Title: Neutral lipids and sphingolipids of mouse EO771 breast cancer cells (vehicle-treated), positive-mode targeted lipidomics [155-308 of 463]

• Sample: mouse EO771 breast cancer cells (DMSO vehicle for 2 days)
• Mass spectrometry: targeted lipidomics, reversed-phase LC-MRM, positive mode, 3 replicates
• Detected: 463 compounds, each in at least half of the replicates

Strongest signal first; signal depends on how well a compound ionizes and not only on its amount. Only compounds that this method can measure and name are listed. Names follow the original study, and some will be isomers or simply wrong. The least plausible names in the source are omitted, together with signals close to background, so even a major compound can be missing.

TG 17:0_34:1; DG 18:1_22:6; TG 16:0_35:0; TG 17:0_32:0; DG 14:0_16:1; DG 18:1_20:3; TG 18:2_34:1; TG 18:1_32:2; DG 16:0_22:6; TG 16:0_31:1; Cer 18:1;O2/22:1; SM 18:1;O2/26:1; TG 17:0_34:0; TG 16:1_33:1; TG 18:0_30:1; TG 18:1_31:0; TG 16:1_31:1.
TG 14:0_28:0; Hex2Cer 18:1;O2/24:1; TG 18:1_40:2; TG 16:1_30:1; TG 14:0_38:2; TG 18:0_38:3; TG 16:0_40:2; TG 16:1_31:0; TG 18:2_34:0; TG 17:0_36:1; TG 18:1_35:0; TG 16:0_29:0; TG 16:0_37:1; TG 18:0_31:0; HexCer 18:1;O2/14:0; TG 14:0_30:1; TG 18:2_36:1.
TG 18:2_36:2; TG 14:0_31:0; TG 16:0_38:3; TG 18:2_32:0; TG 18:1_38:3; TG 18:1_37:1; Cer 18:0;O2/20:0; DG 18:1_22:5; TG 16:0_37:2; TG 17:0_32:1; TG 18:1_31:1; HexCer 18:1;O2/26:1; TG 17:0_36:2; TG 16:0_33:2; TG 20:1_34:2; TG 16:1_33:2; TG 14:0_35:1.
TG 18:2_36:4; TG 14:0_33:1; TG 18:0_32:2; TG 16:1_28:0; TG 20:0_34:2; HexCer 18:1;O2/22:1; TG 16:0_37:0; TG 16:1_33:0; TG 17:0_30:0; TG 16:0_26:0; TG 14:0_33:0; TG 18:2_32:1; TG 18:2_36:0; TG 16:1_38:2; TG 20:3_34:0; TG 18:0_38:4; TG 20:2_34:1.
Cer 18:0;O2/18:0; TG 18:2_36:3; TG 20:3_34:1; TG 16:1_35:1; TG 14:0_32:2; TG 20:2_34:0; TG 18:1_37:0; TG 20:3_36:1; TG 18:1_38:4; TG 18:2_34:2; TG 22:6_34:1; TG 16:0_34:3; TG 20:2_36:1; TG 14:0_36:3; TG 16:0_28:1; TG 18:2_30:0; TG 18:1_34:3.
TG 16:0_38:4; TG 20:3_32:0; Hex2Cer 18:1;O2/22:0; TG 20:2_32:0; TG 18:1_36:4; DG 16:0_20:5; DG 16:1_18:2; TG 16:1_30:2; TG 16:0_36:4; TG 20:4_34:1; TG 18:0_38:5; TG 20:4_34:0; TG 14:0_35:2; TG 16:1_35:2; DG 14:0_18:2; TG 16:0_38:5; TG 18:0_36:4.
TG 20:4_36:1; TG 20:2_32:1; TG 20:2_36:2; DG 18:1_20:5; TG 18:0_34:3; TG 16:0_30:2; TG 16:1_36:3; TG 16:0_40:5; TG 17:0_34:2; TG 20:4_32:0; TG 16:0_29:1; TG 22:5_34:1; TG 18:1_38:5; TG 22:5_34:0; TG 20:3_36:2; DG 16:1_20:2; TG 14:0_38:3.
TG 22:6_32:1; TG 18:1_28:1; Hex2Cer 18:1;O2/14:0; TG 22:5_32:0; TG 22:5_36:1; TG 20:0_36:3; TG 18:2_38:1; TG 18:1_40:5; DG 16:0_18:3; TG 20:4_36:0; TG 20:2_30:0; TG 16:0_40:6; TG 20:4_32:1; TG 17:0_30:1; TG 20:3_32:1; DG 16:1_20:4; DG 18:1_22:4.
TG 20:4_36:2; TG 14:0_33:2; TG 17:0_32:2; Cer 18:0;O2/26:0; TG 18:1_40:4; TG 20:1_36:3; TG 20:3_30:0; TG 16:0_40:3; TG 18:2_38:2; TG 22:5_36:2; TG 16:1_38:3; TG 18:1_30:2; TG 18:3_34:1; TG 20:2_34:2; TG 22:6_32:0: detected in 2 of 3; TG 20:5_34:1; TG 16:0_37:3.
TG 20:5_32:1.